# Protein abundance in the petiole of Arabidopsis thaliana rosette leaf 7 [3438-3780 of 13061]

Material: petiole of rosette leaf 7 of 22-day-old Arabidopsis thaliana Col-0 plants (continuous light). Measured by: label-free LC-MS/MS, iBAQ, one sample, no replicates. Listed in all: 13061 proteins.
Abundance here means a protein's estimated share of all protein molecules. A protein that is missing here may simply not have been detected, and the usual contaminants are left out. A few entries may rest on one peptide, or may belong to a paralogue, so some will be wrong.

3438. At1g21630 (Calcium-binding EF hand family protein)	27 ppm
3439. At3g48460 (GDSL esterase/lipase At3g48460)	27 ppm
3440. ORLIKE (Protein ORANGE-LIKE, chloroplastic)	27 ppm
3441. At5g35180 (ENHANCED DISEASE RESISTANCE protein (DUF1336))	27 ppm
3442. RPL26B (Large ribosomal subunit protein uL24y)	26 ppm
3443. At1g75220 (Sugar transporter ERD6-like 6)	26 ppm
3444. At5g14680 (Adenine nucleotide alpha hydrolases-like superfamily protein)	26 ppm
3445. PSA3 (Photosystem I assembly factor PSA3, chloroplastic)	26 ppm
3446. At5g14540 (AT5G14540 protein)	26 ppm
3447. ATE1	26 ppm
3448. At3g05625 (At3g05625)	26 ppm
3449. At5g64430 (At5g64430)	26 ppm
3450. PCK2 (Phosphoenolpyruvate carboxykinase (ATP) 2)	26 ppm
3451. BRN1 (RNA-binding protein BRN1)	26 ppm
3452. At2g25950 (PITH domain protein (DUF1000))	26 ppm
3453. RPL13AD (Large ribosomal subunit protein uL13w)	26 ppm
3454. GDPD5 (Glycerophosphodiester phosphodiesterase GDPD5)	26 ppm
3455. rpoC2 (DNA-directed RNA polymerase subunit beta'')	26 ppm
3456. At3g14920 (Peptide N-acetyl-beta-D-glucosaminyl asparaginase amidase A N-terminal domain-containing protein)	26 ppm
3457. SOT11 (Cytosolic sulfotransferase 11)	26 ppm
3458. CSN6A (COP9 signalosome complex subunit 6a)	26 ppm
3459. EXO84B (Exocyst complex component EXO84B)	26 ppm
3460. GBF1 (G-box-binding factor 1)	26 ppm
3461. LTO1 (Thiol-disulfide oxidoreductase LTO1)	26 ppm
3462. UPF1 (Regulator of nonsense transcripts 1 homolog)	26 ppm
3463. At4g36945 (PI-PLC X domain-containing protein At5g67130)	26 ppm
3464. PRL1 (Protein pleiotropic regulatory locus 1)	26 ppm
3465. ATAB2 (Protein TAB2 homolog, chloroplastic)	26 ppm
3466. SBT4.14 (Subtilisin-like protease SBT4.14)	26 ppm
3467. At3g02740 (Peptidase A1 domain-containing protein)	26 ppm
3468. LRS1	26 ppm
3469. At4g10100 (Molybdopterin synthase sulfur carrier subunit)	26 ppm
3470. MSBP2 (Membrane steroid-binding protein 2)	26 ppm
3471. At5g51010 (Rubredoxin-like superfamily protein)	26 ppm
3472. GSTZ1 (Glutathione S-transferase Z1)	26 ppm
3473. RLPH2 (Tyrosine-protein phosphatase RLPH2)	26 ppm
3474. At3g01850 (Ribulose-phosphate 3-epimerase)	26 ppm
3475. At1g35537 (Defensin-like protein 32)	26 ppm
3476. At2g45060 (Alanine-tRNA ligase)	26 ppm
3477. TAAC (Thylakoid ADP,ATP carrier protein, chloroplastic)	26 ppm
3478. At2g46100 ((thale cress) hypothetical protein)	26 ppm
3479. At5g52420 (DUF7733 domain-containing protein)	26 ppm
3480. SEC10a (Exocyst complex component SEC10a)	26 ppm
3481. SEC5A (Exocyst complex component SEC5A)	26 ppm
3482. ERDJ2B (DnaJ protein ERDJ2B)	26 ppm
3483. At3g26960 (Pollen Ole e 1 allergen and extensin family protein)	26 ppm
3484. TED7 (Protein TRACHEARY ELEMENT DIFFERENTIATION-RELATED 7)	26 ppm
3485. CAR7 (Protein C2-DOMAIN ABA-RELATED 7)	26 ppm
3486. At2g34310 (Uncharacterized protein)	26 ppm
3487. GSTU16 (Glutathione S-transferase U16)	26 ppm
3488. At3g07670 (Rubisco methyltransferase family protein)	26 ppm
3489. I-2 (Protein phosphatase inhibitor 2)	26 ppm
3490. AAPT1 (Choline/ethanolaminephosphotransferase 1)	26 ppm
3491. CCR4-4 (Carbon catabolite repressor protein 4 homolog 4)	26 ppm
3492. SRP14 (Signal recognition particle 14 kDa protein)	26 ppm
3493. ISA1 (Isoamylase 1, chloroplastic)	26 ppm
3494. At3g12080 (Uncharacterized protein At3g12080)	26 ppm
3495. ERABP1 (Auxin-binding protein 1)	26 ppm
3496. FACE1 (CAAX prenyl protease 1 homolog)	26 ppm
3497. CRWN1 (Protein CROWDED NUCLEI 1)	26 ppm
3498. AT4G14420	26 ppm
3499. At1g29840 (Alpha/beta-Hydrolases superfamily protein)	26 ppm
3500. rps12-A (Small ribosomal subunit protein uS12cz/uS12cy)	26 ppm
3501. ILL2 (IAA-amino acid hydrolase ILR1-like 2)	26 ppm
3502. At1g67390 (Putative F-box protein At1g67390)	26 ppm
3503. PIP2-3 (Aquaporin PIP2-3)	26 ppm
3504. AT4G12290	26 ppm
3505. UGE4 (UDP-glucose 4-epimerase 4)	26 ppm
3506. At1g22180 (CRAL-TRIO domain-containing protein)	26 ppm
3507. TFCB (Tubulin-folding cofactor B)	26 ppm
3508. LPAT1 (1-acyl-sn-glycerol-3-phosphate acyltransferase LPAT1, chloroplastic)	25 ppm
3509. PCBER1 (Phenylcoumaran benzylic ether reductase 1)	25 ppm
3510. CCD4 (Probable carotenoid cleavage dioxygenase 4, chloroplastic)	25 ppm
3511. At1g23180 (ARM repeat superfamily protein)	25 ppm
3512. ISA2 (Isoamylase 2, chloroplastic)	25 ppm
3513. At3g45190 (SIT4 phosphatase-associated family protein)	25 ppm
3514. SCPL7 (Serine carboxypeptidase-like 7)	25 ppm
3515. RH37 (DEAD-box ATP-dependent RNA helicase 37)	25 ppm
3516. AT3G08600	25 ppm
3517. At2g42710 (Uncharacterized protein At2g42710)	25 ppm
3518. At1g10310 (NADPH-dependent pterin aldehyde reductase)	25 ppm
3519. At3g25290 (Cytochrome b561 and DOMON domain-containing protein At3g25290)	25 ppm
3520. At3g52920 (Uncharacterized protein At3g52920)	25 ppm
3521. At1g69250 (Uncharacterized protein)	25 ppm
3522. YIP4B (Protein YIP4b)	25 ppm
3523. At1g56700 (Peptidase C15, pyroglutamyl peptidase I-like protein)	25 ppm
3524. CPSF73-I (Cleavage and polyadenylation specificity factor subunit 3-I)	25 ppm
3525. At1g29700 ((thale cress) hypothetical protein)	25 ppm
3526. NANA (Aspartic proteinase NANA, chloroplast)	25 ppm
3527. At3g45770 (Enoyl-[acyl-carrier-protein] reductase, mitochondrial)	25 ppm
3528. At1g49740 ((thale cress) hypothetical protein)	25 ppm
3529. NLP2 (Deaminated glutathione amidase, chloroplastic/cytosolic)	25 ppm
3530. UCH2 (Ubiquitin carboxyl-terminal hydrolase 2)	25 ppm
3531. At3g05730 (Defensin-like protein 205)	25 ppm
3532. FHIT (Bifunctional bis(5'-adenosyl)-triphosphatase/adenylylsulfatase FHIT)	25 ppm
3533. AT4G16200	25 ppm
3534. LPA2 (Protein LPA2)	25 ppm
3535. DAD1 (Dolichyl-diphosphooligosaccharide--protein glycosyltransferase subunit DAD1)	25 ppm
3536. At5g67490 (Succinate dehydrogenase assembly factor 4, mitochondrial)	25 ppm
3537. At3g63260 (non-specific serine/threonine protein kinase)	25 ppm
3538. At1g64390 (Endoglucanase 6)	25 ppm
3539. VPS53 (Vacuolar protein sorting-associated protein 53 A)	25 ppm
3540. At2g03820 (60S ribosomal export protein NMD3)	25 ppm
3541. AAE17 (Probable acyl-activating enzyme 17, peroxisomal)	25 ppm
3542. FIS1A (Mitochondrial fission 1 protein A)	25 ppm
3543. SDR3a (Short-chain dehydrogenase reductase 3a)	25 ppm
3544. MRL1 (Pentatricopeptide repeat-containing protein MRL1, chloroplastic)	25 ppm
3545. TIM13 (Mitochondrial import inner membrane translocase subunit TIM13)	25 ppm
3546. TOL2 (TOM1-like protein 2)	25 ppm
3547. NPC3 (Non-specific phospholipase C3)	25 ppm
3548. At1g20880 (RNA-binding (RRM/RBD/RNP motifs) family protein)	25 ppm
3549. PRP4 (Proline-rich protein 4)	25 ppm
3550. CLPD (Chaperone protein ClpD, chloroplastic)	25 ppm
3551. CHS (Chalcone synthase)	25 ppm
3552. At4g22485 (Bifunctional inhibitor/lipid-transfer protein/seed storage 2S albumin superfamily protein)	25 ppm
3553. At1g72020 (TonB-dependent heme receptor A)	25 ppm
3554. SBTI1.1 (Subtilisin-like protease SBT1.1)	25 ppm
3555. At4g34412 (At4g34412)	25 ppm
3556. At1g15370 (Coatomer subunit zeta)	25 ppm
3557. At2g33840 (Tyrosine--tRNA ligase 1, cytoplasmic)	25 ppm
3558. JOX2 (Jasmonate-induced oxygenase 2)	25 ppm
3559. At5g06110 (Cell division related protein-like)	25 ppm
3560. AT5G05520	25 ppm
3561. PP16-2 (16 kDa phloem protein 2)	24 ppm
3562. At3g15410 (Leucine-rich repeat (LRR) family protein)	24 ppm
3563. At3g30841 (Metalloenzyme domain-containing protein)	24 ppm
3564. AT4G29260	24 ppm
3565. BGLU31 (Beta-glucosidase 31)	24 ppm
3566. UBP1B (Oligouridylate-binding protein 1B)	24 ppm
3567. LUT2 (Lycopene epsilon cyclase, chloroplastic)	24 ppm
3568. At2g01600 (Putative clathrin assembly protein At2g01600)	24 ppm
3569. At4g23620 (Ribosomal protein L25/Gln-tRNA synthetase, anti-codon-binding domain-containing protein)	24 ppm
3570. At3g12130 (Zinc finger CCCH domain-containing protein 36)	24 ppm
3571. At3g19000 (2-oxoglutarate (2OG) and Fe(II)-dependent oxygenase superfamily protein)	24 ppm
3572. SCE1 (SUMO-conjugating enzyme SCE1)	24 ppm
3573. At1g07360 (Zinc finger CCCH domain-containing protein 4)	24 ppm
3574. ASB1 (Anthranilate synthase beta subunit 1, chloroplastic)	24 ppm
3575. RFS5 (Probable galactinol--sucrose galactosyltransferase 5)	24 ppm
3576. At5g59870 (Probable histone H2A.7)	24 ppm
3577. FTSH4 (ATP-dependent zinc metalloprotease FTSH 4, mitochondrial)	24 ppm
3578. FXG1 (Alpha-L-fucosidase 3)	24 ppm
3579. At1g53430 (Probable LRR receptor-like serine/threonine-protein kinase At1g53430)	24 ppm
3580. At3g19508 (LYR motif-containing protein At3g19508)	24 ppm
3581. CML49 (Probable calcium-binding protein CML49)	24 ppm
3582. TET6 (Tetraspanin-6)	24 ppm
3583. CYP71B5 (Cytochrome P450 71B5)	24 ppm
3584. NRPB5A (DNA-directed RNA polymerases II and IV subunit 5A)	24 ppm
3585. SS2 (Starch synthase 2, chloroplastic/amyloplastic)	24 ppm
3586. At5g64130 ((thale cress) hypothetical protein)	24 ppm
3587. RSZ21 (Serine/arginine-rich splicing factor RSZ21)	24 ppm
3588. At1g55890 (Small ribosomal subunit protein mS78 (rPPR3a))	24 ppm
3589. At5g16810 (Protein kinase domain-containing protein)	24 ppm
3590. EXL3 (Protein EXORDIUM-like 3)	24 ppm
3591. DF1 (Trihelix transcription factor DF1)	24 ppm
3592. At3g17770 (At3g17770)	24 ppm
3593. TFCA (Tubulin-folding cofactor A)	24 ppm
3594. TGD3 (Protein TRIGALACTOSYLDIACYLGLYCEROL 3, chloroplastic)	24 ppm
3595. TMK4 (Receptor-like kinase TMK4)	24 ppm
3596. XXT1 (Xyloglucan 6-xylosyltransferase 1)	24 ppm
3597. RDL2 (Probable cysteine protease RDL2)	24 ppm
3598. At5g03900 (Uncharacterized protein At5g03900, chloroplastic)	24 ppm
3599. RTNLB8 (Reticulon-like protein B8)	24 ppm
3600. BHP (Serine/threonine-protein kinase 12)	24 ppm
3601. PTI11 (PTI1-like tyrosine-protein kinase 1)	24 ppm
3602. VPS41 (Vacuolar protein sorting-associated protein 41 homolog)	24 ppm
3603. MUB3 (Membrane-anchored ubiquitin-fold protein 3)	24 ppm
3604. At5g19230 (Uncharacterized GPI-anchored protein At5g19230)	24 ppm
3605. At2g34300 (Probable methyltransferase PMT25)	24 ppm
3606. At4g18970 (GDSL esterase/lipase At4g18970)	24 ppm
3607. CXE13 (Probable carboxylesterase 13)	24 ppm
3608. TRI (Tropinone reductase homolog At2g29330)	24 ppm
3609. RAR1 (Cysteine and histidine-rich domain-containing protein RAR1)	24 ppm
3610. RPS11B (Small ribosomal subunit protein uS17y)	24 ppm
3611. At5g02280 (Trafficking protein particle complex subunit)	24 ppm
3612. ORP3B (Oxysterol-binding protein-related protein 3B)	24 ppm
3613. QUA2 (Probable pectin methyltransferase QUA2)	24 ppm
3614. ICDH (Peroxisomal isocitrate dehydrogenase [NADP])	24 ppm
3615. At4g27720 (Molybdate-anion transporter)	24 ppm
3616. FACT (Fatty alcohol:caffeoyl-CoA acyltransferase)	24 ppm
3617. At2g32500 (At2g32500)	24 ppm
3618. STY17 (Serine/threonine-protein kinase STY17)	24 ppm
3619. COG5 (Conserved oligomeric Golgi complex subunit 5)	24 ppm
3620. At5g66550 (Maf-like protein)	24 ppm
3621. EHD1 (EH domain-containing protein 1)	24 ppm
3622. DGAT2 (Diacylglycerol O-acyltransferase 2)	24 ppm
3623. SNAP33 (SNAP25 homologous protein SNAP33)	24 ppm
3624. AHP2 (Histidine-containing phosphotransfer protein 2)	24 ppm
3625. At2g26210 (Uncharacterized protein At2g26210)	24 ppm
3626. At5g48440 (FAD-dependent oxidoreductase domain-containing protein 1)	24 ppm
3627. At4g32605 (AT4G32605 protein)	24 ppm
3628. CRR41 (Protein CHLORORESPIRATORY REDUCTION 41, chloroplastic)	24 ppm
3629. RBOHD (Respiratory burst oxidase homolog protein D)	24 ppm
3630. UBA2 (Ubiquitin-activating enzyme E1 2)	24 ppm
3631. At4g14930 ((thale cress) hypothetical protein)	24 ppm
3632. At2g43180 (Phosphoenolpyruvate carboxylase family protein)	24 ppm
3633. AIG2LC (AIG2-like protein C)	24 ppm
3634. AT4G02850	24 ppm
3635. At2g28430 (At2g28430/T1B3.5)	24 ppm
3636. NAT6 (Nucleobase-ascorbate transporter 6)	24 ppm
3637. CRTISO (Prolycopene isomerase, chloroplastic)	24 ppm
3638. At2g30930 (Expressed protein)	24 ppm
3639. RD19C (Probable cysteine protease RD19C)	23 ppm
3640. At1g28140 (F3H9.20 protein)	23 ppm
3641. PDS5A (Sister chromatid cohesion protein PDS5 homolog A)	23 ppm
3642. PTAC10 (Protein PLASTID TRANSCRIPTIONALLY ACTIVE 10)	23 ppm
3643. CAR10 (Protein C2-DOMAIN ABA-RELATED 10)	23 ppm
3644. At5g14240 (Uncharacterized protein At5g14240)	23 ppm
3645. At1g26690 (Transmembrane emp24 domain-containing protein p24delta9)	23 ppm
3646. At2g27140 (At2g27140)	23 ppm
3647. WLIN2A (LIM domain-containing protein WLIM2a)	23 ppm
3648. BCE2 (Lipoamide acyltransferase component of branched-chain alpha-keto acid dehydrogenase complex, mitochondrial)	23 ppm
3649. AT1G36390	23 ppm
3650. BOLA1 (Protein BOLA1, chloroplastic)	23 ppm
3651. At4g16180 (Uncharacterized protein)	23 ppm
3652. UEV1A (Ubiquitin-conjugating enzyme E2 variant 1A)	23 ppm
3653. LUP1 (Lupeol synthase 1)	23 ppm
3654. At2g15860 (DUF7798 domain-containing protein)	23 ppm
3655. At3g03330 (AT3g03330/T21P5_25)	23 ppm
3656. LAZ5 (Disease resistance protein LAZ5)	23 ppm
3657. PFD4 (Prefoldin subunit 4)	23 ppm
3658. RPS4D (Small ribosomal subunit protein eS4x)	23 ppm
3659. RBP47B' (Polyadenylate-binding protein RBP47B')	23 ppm
3660. RPS10 (Small ribosomal subunit protein uS10m)	23 ppm
3661. SUS6 (Sucrose synthase 6)	23 ppm
3662. RNJ (Ribonuclease J)	23 ppm
3663. AT3G56430	23 ppm
3664. UPL2 (E3 ubiquitin-protein ligase UPL2)	23 ppm
3665. AT5G46020	23 ppm
3666. At4g39820 (Uncharacterized protein At4g39820)	23 ppm
3667. LCY1 (Lycopene beta cyclase, chloroplastic)	23 ppm
3668. ALDH22A1 (Aldehyde dehydrogenase 22A1)	23 ppm
3669. AT4G39040	23 ppm
3670. RPS5B (Small ribosomal subunit protein uS7y)	23 ppm
3671. At5g01120 (Uncharacterized protein F7J8_100)	23 ppm
3672. LARP6B (La-related protein 6B)	23 ppm
3673. CBSDUF1 (DUF21 domain-containing protein At4g14240)	23 ppm
3674. TIP41L (TIP41-like protein)	23 ppm
3675. CWINV3 (Beta-fructofuranosidase, insoluble isoenzyme CWINV3)	23 ppm
3676. BIG (Auxin transport protein BIG)	23 ppm
3677. DMR6 (Protein DOWNY MILDEW RESISTANCE 6)	23 ppm
3678. At3g62810 ((thale cress) hypothetical protein)	23 ppm
3679. ALB3 (Inner membrane protein ALBINO3, chloroplastic)	23 ppm
3680. TIM9 (Mitochondrial import inner membrane translocase subunit TIM9)	23 ppm
3681. PPCS1 (Phosphopantothenate--cysteine ligase 1)	23 ppm
3682. At4g26860 (Pyridoxal phosphate homeostasis protein)	23 ppm
3683. At3g27230 (At3g27230)	23 ppm
3684. STP1 (Sugar transport protein 1)	23 ppm
3685. TOM5 (Mitochondrial import receptor subunit TOM5 homolog)	23 ppm
3686. CSN7 (COP9 signalosome complex subunit 7)	23 ppm
3687. PFK7 (ATP-dependent 6-phosphofructokinase 7)	23 ppm
3688. At5g64400 ((thale cress) hypothetical protein)	23 ppm
3689. PAS2 (Very-long-chain (3R)-3-hydroxyacyl-CoA dehydratase PASTICCINO 2)	23 ppm
3690. RH53 (DEAD-box ATP-dependent RNA helicase 53, mitochondrial)	23 ppm
3691. WLIM2B (LIM domain-containing protein WLIM2b)	23 ppm
3692. SBT1.3 (Subtilisin-like protease SBT1.3)	23 ppm
3693. At4g35785 (RNA-binding (RRM/RBD/RNP motifs) family protein)	23 ppm
3694. At5g16150 (Plastidic glucose transporter 4)	23 ppm
3695. NRPB2 (DNA-directed RNA polymerase II subunit 2)	23 ppm
3696. CKS1 (Cyclin-dependent kinases regulatory subunit 1)	23 ppm
3697. GPX3 (Probable glutathione peroxidase 3, mitochondrial)	23 ppm
3698. At1g65020 (At1g65020)	23 ppm
3699. BHLH81 (Transcription factor bHLH81)	23 ppm
3700. DELTA-OAT (Ornithine aminotransferase, mitochondrial)	23 ppm
3701. At3g50790 (Putative LEA protein)	23 ppm
3702. At3g21950 (S-adenosyl-L-methionine-dependent methyltransferases superfamily protein)	23 ppm
3703. NAPRT2 (Nicotinate phosphoribosyltransferase 2)	22 ppm
3704. DEK4 (DEK domain-containing chromatin-associated protein 4)	22 ppm
3705. NCBP (Eukaryotic translation initiation factor NCBP)	22 ppm
3706. RABD1 (Ras-related protein RABD1)	22 ppm
3707. At1g19110 (Inter-alpha-trypsin inhibitor heavy chain-like protein)	22 ppm
3708. KIN10 (SNF1-related protein kinase catalytic subunit alpha KIN10)	22 ppm
3709. SCD1 (DENN domain and WD repeat-containing protein SCD1)	22 ppm
3710. TTG1 (Protein TRANSPARENT TESTA GLABRA 1)	22 ppm
3711. At1g67950 (RRM domain-containing protein)	22 ppm
3712. At2g25800 ((thale cress) hypothetical protein)	22 ppm
3713. FTSH12 (ATP-dependent zinc metalloprotease FTSH 12, chloroplastic)	22 ppm
3714. At5g46420 (Uncharacterized protein At5g46420)	22 ppm
3715. At2g33630 (3-beta hydroxysteroid dehydrogenase/isomerase domain-containing protein)	22 ppm
3716. AIR9 (187-kDa microtubule-associated protein AIR9)	22 ppm
3717. AT1G34220	22 ppm
3718. At2g36885 (Expressed protein)	22 ppm
3719. RABC2A (Ras-related protein RABC2a)	22 ppm
3720. GNTI (Alpha-1,3-mannosyl-glycoprotein 2-beta-N-acetylglucosaminyltransferase)	22 ppm
3721. At3g16190 (Probable inactive nicotinamidase At3g16190)	22 ppm
3722. At4g16800 (Probable enoyl-CoA hydratase 2, mitochondrial)	22 ppm
3723. At5g06830 (CDK5RAP3 protein homolog)	22 ppm
3724. PDE338 (Protein PIGMENT DEFECTIVE 338, chloroplastic)	22 ppm
3725. RKL1 (Probable inactive receptor kinase At1g48480)	22 ppm
3726. LTPG11 (Non-specific lipid transfer protein GPI-anchored 11)	22 ppm
3727. RAD23A (Probable ubiquitin receptor RAD23a)	22 ppm
3728. At3g18940 (Uncharacterized protein At3g18940)	22 ppm
3729. At2g37240 (Thioredoxin-like protein AAED1, chloroplastic)	22 ppm
3730. At1g28600 (GDSL esterase/lipase At1g28600)	22 ppm
3731. At1g32160 (At1g32160/F3C3_6)	22 ppm
3732. AT5G17070	22 ppm
3733. FPGS2 (Folylpolyglutamate synthase)	22 ppm
3734. At5g58100 (Transmembrane protein)	22 ppm
3735. SEC15B (Exocyst complex component SEC15B)	22 ppm
3736. CYP72A11 (Cytochrome P450 72A11)	22 ppm
3737. FKBP65 (Peptidyl-prolyl cis-trans isomerase FKBP65)	22 ppm
3738. At3g62310 (Probable pre-mRNA-splicing factor ATP-dependent RNA helicase DEAH2)	22 ppm
3739. PEX11C (Peroxisomal membrane protein 11C)	22 ppm
3740. At1g63010 (SPX domain-containing membrane protein At1g63010)	22 ppm
3741. At5g41050 ((thale cress) hypothetical protein)	22 ppm
3742. LLG1 (GPI-anchored protein LLG1)	22 ppm
3743. LPA1 (Protein LOW PSII ACCUMULATION 1, chloroplastic)	22 ppm
3744. At4g37190 (Protein misato homolog 1)	22 ppm
3745. At5g62760 ((thale cress) hypothetical protein)	22 ppm
3746. At5g27760 ((thale cress) hypothetical protein)	22 ppm
3747. RHM3 (Trifunctional UDP-glucose 4,6-dehydratase/UDP-4-keto-6-deoxy-D-glucose 3,5-epimerase/UDP-4-keto-L-rhamnose-reductase RHM3)	22 ppm
3748. CYS5 (Cysteine proteinase inhibitor 5)	22 ppm
3749. At4g33480 (At4g33480)	22 ppm
3750. OMR1 (Threonine dehydratase biosynthetic, chloroplastic)	22 ppm
3751. PGR5 (Protein PROTON GRADIENT REGULATION 5, chloroplastic)	22 ppm
3752. At2g29300 (Tropinone reductase homolog At2g29300)	22 ppm
3753. At1g29370 (GBF-interacting protein 1 N-terminal domain-containing protein)	22 ppm
3754. At5g48335 (At5g48335)	22 ppm
3755. ABCG11 (ABC transporter G family member 11)	22 ppm
3756. FREE1 (Protein FREE1)	22 ppm
3757. FTSHI2 (Probable inactive ATP-dependent zinc metalloprotease FTSHI 2, chloroplastic)	22 ppm
3758. GRXC1 (Glutaredoxin-C1)	22 ppm
3759. HDA14 (Histone deacetylase 14, chloroplastic)	22 ppm
3760. BOLA2 (Protein BOLA2)	22 ppm
3761. PVA41 (Vesicle-associated protein 4-1)	22 ppm
3762. HIPP39 (Heavy metal-associated isoprenylated plant protein 39)	22 ppm
3763. COG3 (Conserved oligomeric Golgi complex subunit 3)	22 ppm
3764. At4g10050 (Protein phosphatase methylesterase 1)	22 ppm
3765. PVA21 (Vesicle-associated protein 2-1)	22 ppm
3766. AT1G19140	22 ppm
3767. UKL4 (Uridine kinase-like protein 4)	22 ppm
3768. At3g54440 (beta-galactosidase)	22 ppm
3769. TIM22-2 (Chloroplastic import inner membrane translocase subunit TIM22-2)	22 ppm
3770. AK3 (Aspartokinase 3, chloroplastic)	22 ppm
3771. UBA2A (UBP1-associated protein 2A)	22 ppm
3772. At2g43590 (Endochitinase At2g43590)	22 ppm
3773. At5g47540 (Putative MO25-like protein At5g47540)	22 ppm
3774. ATO (Splicing factor SF3a60 homolog)	22 ppm
3775. MES17 (Methylesterase 17)	22 ppm
3776. VPS18 (Vacuolar sorting protein 18)	22 ppm
3777. At5g42720 (Beta-1,3-glucanase-like protein)	22 ppm
3778. At1g33610 (Uncharacterized protein)	22 ppm
3779. ATHB-9 (Homeobox-leucine zipper protein ATHB-9)	22 ppm
3780. CKL2 (Casein kinase 1-like protein 2)	22 ppm